Title: Compounds detected in a methanol extract of the herbal formula Kai-Xin-San (positive ion mode)

Kai-Xin-San is a traditional Chinese prescription for amnesia. It is made by mixing powdered Polygala root, ginseng, Poria sclerotium and Acorus rhizome. Batches assembled from herbs of different geographic origins were extracted with 75% methanol and analysed by reverse-phase liquid chromatography coupled to high-resolution mass spectrometry.

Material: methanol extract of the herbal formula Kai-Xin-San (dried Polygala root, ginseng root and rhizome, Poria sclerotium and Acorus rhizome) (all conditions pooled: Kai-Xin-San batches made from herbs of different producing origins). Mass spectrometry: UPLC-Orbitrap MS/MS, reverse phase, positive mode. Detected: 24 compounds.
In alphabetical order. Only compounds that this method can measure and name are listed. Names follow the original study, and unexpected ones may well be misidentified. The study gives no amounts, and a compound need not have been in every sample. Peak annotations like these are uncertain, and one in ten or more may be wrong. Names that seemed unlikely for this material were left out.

1,2,3,6,7-Pentamethoxyxanthone; 1,3-Dihydroxy-4,5-dimethoxyxanthone; 1,6-Dihydroxy-3,5,7-trimethoxyxanthone; 1-Hydroxy-3,6,7-trimethoxyxanthone; 1-Hydroxy-3,7-dimethoxyxanthone; 2,4,5-Trimethoxybenzaldehyde; 3,4,5-Trimethoxycinnamic acid; 6-Hydroxy-1,2,3,7-tetramethoxyxanthone; Adenine; alpha-Asarone; beta-Asarone; Dehydrotumulosic acid; Linoleic acid; O-Acetylpachymic acid-25-ol; Onjisaponin E; Onjisaponin G; Pantothenic acid; Polyporenic acid C; Poricoic acid B; Poricoic acid D; Poricoic acid G; Tenuifoliose A; Tenuifoliose I; Tumulosic acid.

The list covers three of the herbs. Methoxylated xanthones, onjisaponins and tenuifolioses are characteristic of Polygala. The Poria sclerotium contributes poricoic, tumulosic and related lanostane triterpene acids. Alpha- and beta-asarone, the phenylpropanoids typical of Acorus, and the related 2,4,5-trimethoxybenzaldehyde point to Acorus.